**Metabolite changes in the mouse lens between postnatal days 6 and 9**

Whole lenses from wild-type C57BL/6J mice were compared at postnatal days 6 and 9, before the eyelids open. Each sample was a pool of lenses, analysed by untargeted liquid chromatography–tandem mass spectrometry. During this period lens fiber cells keep differentiating and clearing their organelles, a process that depends partly on autophagy.

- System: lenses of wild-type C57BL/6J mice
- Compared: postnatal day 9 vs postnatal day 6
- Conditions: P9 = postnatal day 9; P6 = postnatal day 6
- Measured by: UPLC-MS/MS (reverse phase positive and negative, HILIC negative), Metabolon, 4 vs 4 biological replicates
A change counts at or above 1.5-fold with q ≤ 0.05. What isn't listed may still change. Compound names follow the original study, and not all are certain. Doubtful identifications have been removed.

Of 326 compounds compared, 14 were higher and 10 lower in “P9” than in “P6”.

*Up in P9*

| Compound | Fold | Replicates agreeing |
| --- | --- | --- |
| Indolelactic acid | 2.3× | 4/4 |
| Thiamine | 2.2× | 4/4 |
| gamma-Glu-Met | 2.1× | 4/4 |
| Cytidine | 1.9× | 4/4 |
| Carnosine | 1.8× | 4/4 |
| Phenyllactic acid | 1.8× | 4/4 |
| Guanine | 1.6× | 4/4 |
| Docosahexaenoic acid | 1.6× | 4/4 |
| Phenylpyruvic acid | 1.6× | 4/4 |
| 4-Hydroxyphenylpyruvic acid | 1.6× | 4/4 |
| 5-Aminovaleric acid betaine | 1.6× | 4/4 |
| N-Oleoyl taurine | 1.6× | 4/4 |
| 3-Methoxytyrosine | 1.6× | 4/4 |
| 3-Methylhistidine | 1.5× | 4/4 |

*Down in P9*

| Metabolite | Fold | Replicates agreeing |
| --- | --- | --- |
| Imidazoleacetic acid | 2.6× | 4/4 |
| 1-Methyl-4-imidazoleacetic acid | 2.5× | 4/4 |
| Phenylacetylglycine | 2.1× | 4/4 |
| 1-Ribosylimidazoleacetic acid | 2× | 4/4 |
| 1-Methylhistamine | 1.7× | 2/2 |
| Argininosuccinic acid | 1.6× | 4/4 |
| Lanthionine | 1.6× | 3/3 |
| CAR 18:3 | 1.5× | 4/4 |
| Pyrraline | 1.5× | 4/4 |
| CAR 18:2 | 1.5× | 4/4 |

A small set of metabolites pass the test, and the changes are modest. Histamine breakdown products, namely imidazoleacetic acid, its methyl and ribosyl derivatives and 1-methylhistamine, are lower at day 9. Several aromatic amino acid derivatives are higher, including indolelactic, phenyllactic, phenylpyruvic and 4-hydroxyphenylpyruvic acids.